TG 53:4

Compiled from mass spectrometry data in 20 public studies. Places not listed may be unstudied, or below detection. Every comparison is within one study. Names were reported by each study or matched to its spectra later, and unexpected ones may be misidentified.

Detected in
- blood plasma (Homo sapiens) | 6 studies
- blood serum (Homo sapiens) | 2 studies
- young adult (Caenorhabditis elegans) | 1 study
- adult (Caenorhabditis elegans) | 1 study
- peripheral blood mononuclear cells (Homo sapiens) | 1 study
- blood (Homo sapiens) | 1 study
- Huh7 cells (Homo sapiens) | 1 study
- skeletal muscle (Homo sapiens) | 1 study
- heart left ventricle (Homo sapiens) | 1 study
- breast cancer cell lines (Homo sapiens) | 1 study
- breast milk (Homo sapiens) | 1 study
- esophageal squamous cell carcinoma cells (Homo sapiens) | 1 study
- monocyte-derived macrophages (Homo sapiens with Mycobacterium tuberculosis) | 1 study
- liver (Mus musculus) | 1 study

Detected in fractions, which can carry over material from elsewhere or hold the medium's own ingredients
- blood plasma, very-low-density lipoproteins (Homo sapiens) | 1 study

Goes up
- GM-CSF bone marrow-derived dendritic cells from C57BL/6J mice | HSV-1 infection (18 h) vs mock | 2.2-fold (n=5)